Metabolites of cultured bloodstream-form Trypanosoma brucei Lister 427

Bloodstream-form Trypanosoma brucei of the monomorphic Lister 427 strain were grown in HMI-11 medium with foetal bovine serum. Cells were rapidly quenched in log phase and extracted for hydrophilic interaction LC-MS. These untreated wild-type cells served as the reference for a study of resistance to acoziborole, an oral benzoxaborole drug for sleeping sickness.

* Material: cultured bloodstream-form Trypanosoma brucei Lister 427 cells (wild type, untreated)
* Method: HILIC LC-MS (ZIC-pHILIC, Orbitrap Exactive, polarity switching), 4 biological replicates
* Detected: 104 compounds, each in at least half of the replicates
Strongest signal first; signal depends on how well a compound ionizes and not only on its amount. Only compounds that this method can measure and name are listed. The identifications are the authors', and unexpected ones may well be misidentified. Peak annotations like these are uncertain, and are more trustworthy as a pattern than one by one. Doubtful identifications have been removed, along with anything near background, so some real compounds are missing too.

| rank | metabolite | detected in |
| --- | --- | --- |
| 1 | Proline | 4/4 |
| 2 | Glycerophosphocholine | 4/4 |
| 3 | Leucine | 4/4 |
| 4 | Glutamine | 4/4 |
| 5 | Valine | 4/4 |
| 6 | Malic acid | 4/4 |
| 7 | Pyruvic acid | 4/4 |
| 8 | Hypoxanthine | 4/4 |
| 9 | Alanine | 4/4 |
| 10 | Threonine | 4/4 |
| 11 | Succinic acid | 4/4 |
| 12 | SM 18:1;O2/16:0 | 4/4 |
| 13 | Carnitine | 4/4 |
| 14 | CAR 2:0 | 4/4 |
| 15 | Methionine | 4/4 |
| 16 | Nicotinamide | 4/4 |
| 17 | Arginine | 4/4 |
| 18 | Phenylalanine | 4/4 |
| 19 | Serine | 4/4 |
| 20 | Phenylpyruvic acid | 4/4 |
| 21 | Histidine | 4/4 |
| 22 | Glutamic acid | 4/4 |
| 23 | PC 40:6 | 4/4 |
| 24 | Lactic acid | 4/4 |
| 25 | PC 34:2 | 4/4 |
| 26 | 2-Oxoglutaric acid | 4/4 |
| 27 | Glucose | 4/4 |
| 28 | Glycerophosphoethanolamine | 4/4 |
| 29 | Stearic acid | 4/4 |
| 30 | Cer 18:1;O2/16:0 | 4/4 |
| 31 | Glyceric acid | 4/4 |
| 32 | Aspartic acid | 4/4 |
| 33 | Glycerol 3-phosphate | 4/4 |
| 34 | Asparagine | 4/4 |
| 35 | Glucose 6-phosphate | 4/4 |
| 36 | PC 36:3 | 4/4 |
| 37 | 2-Hydroxyglutaric acid | 4/4 |
| 38 | Fumaric acid | 4/4 |
| 39 | Cysteine-mercaptoethanol disulfide | 4/4 |
| 40 | LPC 18:2 | 4/4 |
| 41 | Tryptophan | 4/4 |
| 42 | Xanthine | 4/4 |
| 43 | 5'-Methylthioadenosine | 4/4 |
| 44 | PC 34:1 | 4/4 |
| 45 | myo-Inositol | 4/4 |
| 46 | Thiamine | 4/4 |
| 47 | Glycerophosphoinositol | 4/4 |
| 48 | Glycine | 4/4 |
| 49 | UDP-glucose | 4/4 |
| 50 | S-Adenosylmethionine | 4/4 |
| 51 | Oleic acid | 4/4 |
| 52 | Pyridoxal | 4/4 |
| 53 | Ornithine | 4/4 |
| 54 | Pantothenic acid | 4/4 |
| 55 | LPC 18:0 | 4/4 |
| 56 | NAD+ | 4/4 |
| 57 | LPC 18:1 | 4/4 |
| 58 | LPC 16:0 | 4/4 |
| 59 | Myristic acid | 4/4 |
| 60 | Arachidonic acid | 4/4 |
| 61 | Palmitoleic acid | 4/4 |
| 62 | Docosahexaenoic acid | 4/4 |
| 63 | Uracil | 4/4 |
| 64 | UDP-N-acetylglucosamine | 4/4 |
| 65 | Deoxycytidine | 4/4 |
| 66 | AMP | 4/4 |
| 67 | CAR 4:0 | 4/4 |
| 68 | Sphinganine | 4/4 |
| 69 | Cytidine | 4/4 |
| 70 | CDP-choline | 4/4 |
| 71 | Glutathione | 4/4 |
| 72 | Glucosamine 6-phosphate | 4/4 |
| 73 | Glyceraldehyde 3-phosphate | 4/4 |
| 74 | PE 34:2 | 4/4 |
| 75 | Cystine | 4/4 |
| 76 | cis-Aconitic acid | 4/4 |
| 77 | FA 22:4 | 4/4 |
| 78 | 4-Hydroxyphenyllactic acid | 4/4 |
| 79 | PE 36:4 | 4/4 |
| 80 | PE 34:1 | 4/4 |
| 81 | Sedoheptulose | 4/4 |
| 82 | N-Acetylglucosamine | 4/4 |
| 83 | Adenine | 4/4 |
| 84 | Pyridoxamine | 4/4 |
| 85 | Ribose | 4/4 |
| 86 | PE 38:6 | 4/4 |
| 87 | Deoxyuridine | 4/4 |
| 88 | Ala-Pro | 4/4 |
| 89 | Adenosine | 4/4 |
| 90 | Phosphoenolpyruvic acid | 4/4 |
| 91 | 1-Pyrroline-5-carboxylic acid | 4/4 |
| 92 | Guanine | 4/4 |
| 93 | ADP | 4/4 |
| 94 | NADH | 4/4 |
| 95 | ATP | 4/4 |
| 96 | Pyridoxine | 4/4 |
| 97 | PE 36:1 | 4/4 |
| 98 | Orotic acid | 4/4 |
| 99 | dTMP | 4/4 |
| 100 | Cysteine | 4/4 |
| 101 | Dihydroorotic acid | 4/4 |
| 102 | Phosphate | 4/4 |
| 103 | Ala-Glu | 4/4 |
| 104 | Deoxyadenosine | 2/4 |

Free amino acids, especially proline and the branched-chain amino acids, rank highly alongside glycerophosphocholine, carnitine and acetylcarnitine. Pyruvate ranks high, consistent with the glycolytic metabolism of bloodstream forms, which excrete pyruvate. Several compounds, such as hypoxanthine, thiamine and the cysteine–mercaptoethanol disulfide, are also components or products of the rich culture medium, so part of their signal may come from the medium.